**SPB 20:1;O2**

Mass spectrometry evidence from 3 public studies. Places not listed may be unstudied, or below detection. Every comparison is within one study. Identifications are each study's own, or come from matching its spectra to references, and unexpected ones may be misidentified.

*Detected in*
• feces (Homo sapiens)  1 study
• brain (Mus musculus)  1 study
• cecal content (Rattus norvegicus)  1 study